**15-Methylpalmitic acid**

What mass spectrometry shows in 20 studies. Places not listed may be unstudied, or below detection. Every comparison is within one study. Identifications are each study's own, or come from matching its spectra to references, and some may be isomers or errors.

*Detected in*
- blood plasma (Homo sapiens) | 4 studies
- head (Drosophila melanogaster) | 2 studies
- whole body (Drosophila melanogaster) | 1 study
- feces (Felis catus) | 1 study
- HEK293 cells (Homo sapiens) | 1 study
- blood serum (Homo sapiens) | 1 study
- PC-3M cells (Homo sapiens) | 1 study
- MCF-7 cells (Homo sapiens) | 1 study
- MDA-MB-231 cells (Homo sapiens) | 1 study
- feces (Homo sapiens) | 1 study
- blood serum (Mus musculus) | 1 study
- embryonic stem cells (Mus musculus) | 1 study
- embryonic fibroblasts (Mus musculus) | 1 study
- quadriceps muscle (Mus musculus) | 1 study
- blood plasma (Ovis aries) | 1 study
- rumen contents (Ovis aries) | 1 study
- cultured cells (Streptomyces clavuligerus) | 1 study
- grassland soil (microbial community) | 1 study

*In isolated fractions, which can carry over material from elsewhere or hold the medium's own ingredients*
- cultured cells, culture medium (Streptomyces sp. HU2014) | 1 study

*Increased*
- KMT9α siRNA knockdown vs control siRNA (72 h) — human PC-3M prostate cancer cells — 1.8× (n=6)

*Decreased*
- infants vs their mothers — human feces — 1.8× (n=65)